Title: Metabolite levels in tumour and adjacent normal breast tissue from younger and older women with hormone receptor-positive breast cancer

Each woman with hormone receptor-positive invasive breast cancer gave a tumour sample and a paired sample of adjacent normal tissue, taken 2–5 cm from the tumour edge, at surgery. Patients were either younger than 45 or older than 65. Hormone receptor-positive tumours express oestrogen and/or progesterone receptors. Metabolites were measured by untargeted reverse-phase LC-MS with positive/negative switching on an Orbitrap.

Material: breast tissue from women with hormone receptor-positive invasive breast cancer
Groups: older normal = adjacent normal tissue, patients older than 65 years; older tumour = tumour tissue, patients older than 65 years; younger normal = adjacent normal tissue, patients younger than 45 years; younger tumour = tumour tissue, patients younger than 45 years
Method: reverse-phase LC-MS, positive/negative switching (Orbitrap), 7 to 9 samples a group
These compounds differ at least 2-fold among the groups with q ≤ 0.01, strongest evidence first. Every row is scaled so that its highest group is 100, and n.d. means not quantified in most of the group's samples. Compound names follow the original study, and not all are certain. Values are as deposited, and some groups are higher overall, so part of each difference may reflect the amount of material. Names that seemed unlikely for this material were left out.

Compound,older normal,older tumour,younger normal,younger tumour
UDP-N-acetylglucosamine,<1,100,4,50
Guanine,14,86,4,100
CDP-ethanolamine,7,81,14,100
Ergothioneine,5,86,8,100
CAR 4:0,6,100,14,72
AMP,<1,100,6,3
Creatine,17,99,31,100
ADP,3,100,4,60
Aspartic acid,11,42,16,100
Glutamic acid,16,63,25,100
CAR 18:0,12,100,17,86
CMP,13,100,12,100
Adrenic acid,9,73,18,100
Dihomo-gamma-linolenic acid,11,100,18,82
Glutathione disulfide,3,100,14,80
CAR 16:0,15,83,19,100
Sphingosine,14,94,5,100
Hypoxanthine,17,65,17,100
Phosphoethanolamine,14,92,14,100
S-Adenosylhomocysteine,17,100,12,46
Asparagine,24,61,16,100
CAR 14:0,14,94,13,100
Arachidonic acid,18,61,24,100
Riboflavin,9,63,25,100
Serine,24,56,19,100
UDP-glucose,6,100,27,24
gamma-Glu-Glu,29,88,12,100
Proline,29,89,18,100
CAR 18:1,16,100,15,52
Tryptophan,26,59,9,100
LPE 18:1,30,100,20,45
CAR 5:0,30,100,14,48
Methionine,21,65,18,100
Docosapentaenoic acid,19,100,28,91
CAR 2:0,24,100,18,60
Leucine,21,63,17,100
Phenylalanine,24,67,17,100
5'-Methylthioadenosine,24,100,29,51
2-Aminoadipic acid,26,37,39,100
Choline,33,56,47,100

Several nucleotides and nucleotide sugars, including UDP-N-acetylglucosamine, ADP and CDP-ethanolamine, as well as the base guanine, are low in both normal groups and peak in tumour tissue. AMP is high only in tumours from older patients. Amino acids such as aspartate, glutamate, leucine, phenylalanine and tryptophan peak in tumours from younger patients, whereas several acylcarnitines (CAR 2:0, 4:0, 5:0, 18:0, 18:1) peak in tumours from older patients. Tumours are more cellular than the fat-rich adjacent tissue, so part of the tumour–normal contrast reflects tissue composition.